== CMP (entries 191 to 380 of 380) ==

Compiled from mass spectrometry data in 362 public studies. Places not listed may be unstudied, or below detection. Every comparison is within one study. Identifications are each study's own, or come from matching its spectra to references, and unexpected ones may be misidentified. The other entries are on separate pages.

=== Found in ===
bone marrow mesenchymal stromal cells (Mus musculus) | 1 study
glioblastoma (Mus musculus) | 1 study
chondrocytes (Mus musculus) | 1 study
duodenal contents (Mus musculus) | 1 study
jejunal contents (Mus musculus) | 1 study
ileal contents (Mus musculus) | 1 study
colon contents (Mus musculus) | 1 study
hematopoietic stem cells (Mus musculus) | 1 study
femur (Mus musculus) | 1 study
heart left ventricle (Mus musculus) | 1 study
group 2 innate lymphoid cells (Mus musculus) | 1 study
hepatocellular carcinoma (Mus musculus) | 1 study
jejunum (Mus musculus) | 1 study
medial prefrontal cortex (Mus musculus) | 1 study
BV-2 cells (Mus musculus) | 1 study
feces (Mus musculus with Limosilactobacillus fermentum) | 1 study
4T1 tumor (Mus musculus) | 1 study
MSIE cells (Mus musculus) | 1 study
colorectal tumor (Mus musculus) | 1 study
proximal tubular epithelial cells (Mus musculus) | 1 study
gut contents (Mus musculus) | 1 study
intestinal contents (Mus musculus) | 1 study
intestinal contents (Mus musculus with Escherichia coli) | 1 study
stomach (Mus musculus) | 1 study
NIH-3T3 cells (Mus musculus) | 1 study
small intestinal content (Mus musculus) | 1 study
heart ventricle (Mus musculus) | 1 study
lens (Mus musculus) | 1 study
lens fiber cells (Mus musculus) | 1 study
epididymal white adipose tissue (Mus musculus) | 1 study
skeletal muscle (Mus musculus) | 1 study
visceral white adipose tissue (Mus musculus) | 1 study
CD8-positive T cells (Mus musculus) | 1 study
embryonic stem cells (Mus musculus) | 1 study
prostate (Mus musculus) | 1 study
placenta (Mus musculus) | 1 study
fetal serum (Mus musculus) | 1 study
entorhinal cortex (Mus musculus) | 1 study
primary visual cortex (Mus musculus) | 1 study
embryonic fibroblasts (Mus musculus) | 1 study
peritoneal macrophages (Mus musculus) | 1 study
renal cortex (Mus musculus) | 1 study
renal medulla (Mus musculus) | 1 study
macrophages (Mus musculus) | 1 study
striatum (Mus musculus) | 1 study
bone marrow stromal cells (Mus musculus) | 1 study
bone marrow monocytes (Mus musculus) | 1 study
testis (Mus musculus) | 1 study
cultured cells (Mycobacterium tuberculosis) | 1 study
leaf (Nicotiana benthamiana) | 1 study
cultured cells (Nostoc sp.) | 1 study
longissimus dorsi muscle (Oryctolagus cuniculus) | 1 study
abdominal aorta (Oryctolagus cuniculus) | 1 study
rumen contents (Ovis aries) | 1 study
milk (Ovis aries) | 1 study
rhizome (Paris fargesii) | 1 study
rhizome (Paris forrestii) | 1 study
rhizome (Paris polyphylla) | 1 study
rhizome (Paris polyphylla var. yunnanensis) | 1 study
hepatopancreas (Penaeus vannamei) | 1 study
mycelium (Penicillium italicum) | 1 study
pod (Phaseolus vulgaris) | 1 study
cultured cells (Prochlorococcus marinus) | 1 study
cultured cells (Pseudomonas aeruginosa) | 1 study
cultured cells (Pseudomonas protegens) | 1 study
lung (Rattus norvegicus) | 1 study
myocardium (Rattus norvegicus) | 1 study
left ventricle (Rattus norvegicus) | 1 study
INS-1 cells (Rattus norvegicus) | 1 study
CTX TNA2 cells (Rattus norvegicus) | 1 study
NRK-49F cells (Rattus norvegicus) | 1 study
cultured cells (Roseovarius nubinhibens) | 1 study
cultured cells (Schizosaccharomyces pombe) | 1 study
intestine (Seriola dumerili) | 1 study
liver (Silurus meridionalis) | 1 study
leaf (Solanum habrochaites) | 1 study
glandular trichome (Solanum habrochaites) | 1 study
leaf (Solanum lycopersicum) | 1 study
glandular trichome (Solanum lycopersicum) | 1 study
leaf (Solanum tuberosum) | 1 study
cultured cells (Streptococcus pneumoniae) | 1 study
cultured cells (Streptococcus pyogenes) | 1 study
cultured cells (Streptomyces virginiae) | 1 study
blood serum (Sus scrofa) | 1 study
heart (Sus scrofa) | 1 study
IPEC-J2 cells (Sus scrofa) | 1 study
IPEC-J2 cells (Sus scrofa with Porcine epidemic diarrhea virus) | 1 study
IPEC-J2 cells (Sus scrofa with Rotavirus A) | 1 study
IPEC-J2 cells (Sus scrofa with Rotavirus A with Porcine epidemic diarrhea virus) | 1 study
cultured cells (Synechococcus sp.) | 1 study
pupa (Telenomus remus) | 1 study
feces (Trachemys scripta elegans) | 1 study
fruiting body (Tremella fuciformis) | 1 study
leaf (Triticum aestivum) | 1 study
cultured cells (Vibrio harveyi) | 1 study
seed (Vicia faba) | 1 study
cultured cells (Yarrowia lipolytica) | 1 study
cultured cells (microbial community) | 1 study
rhizosphere (microbial community with Nicotiana tabacum) | 1 study
supragingival dental plaque (microbial community with Homo sapiens) | 1 study
lake water (microbial community) | 1 study
hindgut (microbial community with Bombus terrestris) | 1 study

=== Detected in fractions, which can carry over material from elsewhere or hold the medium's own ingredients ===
cultured cells, culture medium (Akkermansia muciniphila) | 1 study
cultured cells, extracellular vesicles (Alicyclobacillus acidoterrestris) | 1 study
cell suspension culture, soluble fraction (Arabidopsis thaliana) | 1 study
cultured cells, culture medium (Aspergillus fumigatus) | 1 study
cultured cells, culture medium (Bacillus subtilis) | 1 study
cultured cells, culture medium (Bifidobacterium animalis) | 1 study
duodenum, mucus (Camelus bactrianus) | 1 study
jejunum, mucus (Camelus bactrianus) | 1 study
ileum, mucus (Camelus bactrianus) | 1 study
cultured cells, culture medium (Enterococcus faecium) | 1 study
cultured cells, culture medium (Escherichia coli) | 1 study
Ect1/E6E7 cells, culture medium (Homo sapiens with Gardnerella vaginalis) | 1 study
cultured cells, culture medium (Lacticaseibacillus rhamnosus) | 1 study
cultured cells, culture medium (Lactobacillus plantarum) | 1 study
cultured cells, culture medium (Limosilactobacillus fermentum) | 1 study
MSIE cells, culture medium (Mus musculus) | 1 study
cultured cells, culture medium (Rhizopus microsporus) | 1 study
cultured cells, culture medium (Saccharomyces cerevisiae) | 1 study
cultured cells, culture medium (Saccharomyces cerevisiae with Weissella confusa) | 1 study
cultured cells, culture medium (Weissella confusa) | 1 study
cultured cells, culture medium (microbial community) | 1 study

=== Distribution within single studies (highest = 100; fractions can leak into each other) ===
Camelus bactrianus: duodenum mucus 100, ileum mucus 31, jejunum mucus 11

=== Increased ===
breast tissue from women with hormone receptor-positive invasive breast cancer; tumour vs adjacent normal tissue, patients over 65: 3.3-fold (n=9)
cecal content of 7-week-old female C57BL/6 mice; Envigo (hyperparasitemia-susceptible) vs Jackson (resistant) vendor mice: 3.3-fold (n=6)
Euglena gracilis cultured cells; 80 µmol/L gadolinium (8 days) vs normal medium: 1.8-fold (n=3)
Vibrio harveyi cells; Scytosiphon lomentaria polysaccharides vs untreated: 7.2-fold (n=6)
cells of Streptococcus pyogenes strain PS006 (M28); pooled human serum vs RPMI 1640 medium: 2.2-fold (n=6)
cells of Streptococcus pyogenes strain PS003 (M77); pooled human serum vs RPMI 1640 medium: 1.7-fold (n=6)
Escherichia coli K-12 cells grown in shake flasks; stationary phase (1 d) vs exponential phase, on glucose: 4.2-fold (n=3)
Escherichia coli K-12 cells grown in shake flasks; stationary phase (3 d) vs exponential phase, on glucose: 33-fold (n=3)
culture supernatant of human Ect1/E6E7 ectocervical epithelial cells; live G. vaginalis (24 h) vs untreated: 2.3-fold (n=3)
embryos of developing Juglans mandshurica fruit; 50 vs 30 days after pollination: 5.3-fold (n=3)
embryos of developing Juglans mandshurica fruit; 70 vs 30 days after pollination: 6.6-fold (n=3)
embryos laid by blood-fed Anopheles gambiae females; 22-24 h vs 4-6 h after laying, dsGFP control embryos: 5.2-fold (n=3)
feces of mice; non-absorbable antibiotics vs saline, both after total lung irradiation: 2.1-fold (n=6)
hearts of 15-week-old male FVB mice; ErbB2 knock-in plus ERRα knockout vs wild type: 1.5-fold (n=8)
phytoplankton from Lake Taihu surface water collected with a 20 µm net; noon (12:00) vs night (2:00) sampling: 2.6-fold (n=4)
leaves of Nicotiana benthamiana plants; 35S::sp-GhJAZ24 transgenic vs wild type: 2.3-fold (n=6)
rat NRK-49F kidney interstitial fibroblast cells; TGFβ1 (10 ng/mL, 24 h) vs vehicle, both with control siRNA: 2.8-fold (n=3)
rumen fluid of lactating Holstein cows vs rumen fluid of Holstein growing heifers; lactating cows vs growing heifers, normal period: 2.5-fold (n=6)
skin biopsies from the lower leg of older human adults; acute wound edge day 7 vs unwounded skin: 2.6-fold (n=13)
skin biopsies from the lower leg of older human adults; acute wound edge day 7 vs day 1: 1.6-fold (n=13)
skin biopsies from the lower leg of older human adults; chronic venous ulcer edge vs unwounded skin: 4.3-fold (n=9)

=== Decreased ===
blood serum of adult male C57BL/6J mice; high-fat diet vs standard diet, NQO1 transgenic: 2.7-fold (n=5)
cecal contents of female C57BL/6N mice; Lactobacillus xujianguonis HT111-2 vs no treatment, both with DSS colitis: 5.7-fold (n=6)
right colon tissue from colorectal cancer patients; right-sided tubular adenocarcinoma vs normal right colon: 1.8-fold (n=10)
colorectal tumours of AOM/DSS-treated female C57BL/6J mice; Peptostreptococcus stomatis vs no bacterial intervention: 1.8-fold (n=3)
colorectal tumours of AOM/DSS-treated female C57BL/6J mice; Faecalibacterium prausnitzii plus Peptostreptococcus stomatis vs no bacterial intervention: 1.6-fold (n=3)
conditioned MRS medium of Lacticaseibacillus rhamnosus M2b cultures; uric acid (6400 µmol/L, 48 h) vs MRS medium alone: 1.7-fold (n=6)
mycelium of Streptomyces strain KH13 (Streptomyces virginiae) scraped from CPDA plates; confrontation culture with fungal pathogen vs KH13 grown alone: 2.4-fold (n=3)
cells of the clinical Escherichia coli isolate MS14384; pooled human serum vs RPMI medium (2 h): 5-fold (n=6)
cells of Klebsiella pneumoniae clinical isolate KPC2; pooled human serum (2 h) vs RPMI 1640 medium, strain KPC2: 2.4-fold (n=6)
cells of Streptococcus pyogenes strain SP444 (M4); pooled human serum vs RPMI 1640 medium: 2.3-fold (n=6)
Streptococcus pneumoniae D39 cells grown in chemically defined medium; zinc stress vs untreated: 2.5-fold (n=6)
DMEM/F12 culture medium; E. coli-conditioned vs fresh DMEM/F12 medium: 59-fold (n=5)
low-molecular-weight (<3 kDa) fraction of bacterial culture medium (BHI broth); Enterobacter ludwigii culture supernatant vs uninoculated medium: 210-fold (n=3)
definitive endoderm cells differentiated from human pluripotent stem cells vs human pluripotent stem cells; definitive endoderm vs pluripotent stem cells, wild type: 1.5-fold (n=8)
human erythroblasts differentiated in culture from cord blood CD34+ cells; 0.2 µM DZNep (4 days) vs DMSO: 1.9-fold (n=3)
feces of C57BL/6J mice; DSS-induced colitis vs control: 23-fold (n=5)
feces of female C57BL/6J mice; antibiotic treatment vs untreated: 24-fold (n=8)
left ventricular myocardium of male C57BL/6J mice; myocardial ischemia-reperfusion (infarct border zone) vs sham: 2.2-fold (n=8)
human Hep-G2 hepatoblastoma cells; 3-bromopyruvate (2 h) vs water vehicle: 1.6-fold (n=4)
hippocampus of male C57BL/6J mice; chronic unpredictable mild stress (4 weeks) vs unstressed control: 1.7-fold (n=6)
kidney of adult male C57BL/6 mice; unilateral ischemia-reperfusion vs sham surgery (day 10): 2.3-fold (n=4)
liver of 8-week-old Kunming mice; heat stress (39 °C, 10 h/day, 7 days) vs normal temperature, both with saline gavage: 2.2-fold (n=3)
liver of 90-week-old Rhode Island Red hens; mild to moderate hepatic steatosis vs healthy liver: 2.5-fold (n=7)
subcutaneous xenograft tumors of human Lu-139 small cell lung cancer cells in NOG mice; niacin-free diet vs normal diet, both with GNE-617: 3-fold (n=4)
subcutaneous xenograft tumors of human Lu-139 small cell lung cancer cells in NOG mice; GNE-617 vs untreated, both on niacin-free diet: 3.4-fold (n=4)
lung tissue of mice; LPS-induced acute lung injury vs PBS: 2.4-fold (n=10)
cultured CD31+ lung endothelial cells isolated from Cox10 floxed mice; Cox10 knockout vs Cox10 floxed control: 2.8-fold (n=3, technical repeats)
lyophilized dairy products made from cow's milk; yogurt (fermented) vs non-fermented milk: quantified only in milk (n=5)
procyclic-form Trypanosoma brucei 29.13 cells carrying tetracycline-inducible RBP6 overexpression, grown in glucose-free SDM-80; RBP6 induction (day 4) vs uninduced: 3.4-fold (n=4)
procyclic-form Trypanosoma brucei 29.13 cells carrying tetracycline-inducible RBP6 overexpression, grown in glucose-free SDM-80; RBP6 induction (day 6) vs uninduced: 6.1-fold (n=4)
procyclic-form Trypanosoma brucei 29.13 cells carrying tetracycline-inducible RBP6 overexpression, grown in glucose-free SDM-80; RBP6 induction (day 8) vs uninduced: 7.8-fold (n=3)
dorsolateral prostate lobes of 24-week-old FVB mice; Hi-MYC vs wild type, both on control diet: 1.6-fold (n=6)
pupae of the egg parasitoid Telenomus remus dissected from Spodoptera frugiperda host eggs; 14 °C vs 26 °C for 4 h: 1.8-fold (n=6)
pupae of the egg parasitoid Telenomus remus dissected from Spodoptera frugiperda host eggs; 2 °C vs 26 °C for 4 h: 1.5-fold (n=6)
human Ramos Burkitt lymphoma cells; oligomycin (1 µM overnight) vs untreated, BCR knockout: 1.6-fold (n=4)
mouse RAW 264.7 macrophage cells; DMXAA (6 h) vs unstimulated: 1.6-fold (n=3)
developing seeds of Vicia faba; 45 vs 30 days after anthesis, grain cultivar QiDou No.2: 14-fold (n=6)
developing seeds of Vicia faba; 45 vs 30 days after anthesis, vegetable cultivar TongCanXian No.7: 21-fold (n=6)
taproots of greenhouse-grown sugarbeet (Beta vulgaris) plants; 120 d storage at 5 °C vs at harvest: 1.9-fold (n=6)
taproots of greenhouse-grown sugarbeet (Beta vulgaris) plants; 40 d storage at 12 °C vs at harvest: 1.8-fold (n=6)
taproots of greenhouse-grown sugarbeet (Beta vulgaris) plants; 120 d storage at 12 °C vs at harvest: 2.9-fold (n=6)
Lu-139 small cell lung carcinoma xenograft tumours grown subcutaneously in NOG mice; GNE-617 (collected day 5) vs no inhibitor, both on niacin-free diet: 1.8-fold (n=5)
Lu-139 small cell lung carcinoma xenograft tumours grown subcutaneously in NOG mice; GNE-617 (collected day 7) vs no inhibitor, both on niacin-free diet: 3.4-fold (n=5)

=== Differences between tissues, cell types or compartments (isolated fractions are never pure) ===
Solanum habrochaites; glandular trichomes vs leaves, S. habrochaites LA1777: 3.1-fold higher (n=3)
Camelus bactrianus mucus; ileal vs duodenal Peyer's patches: 3-fold lower (n=6)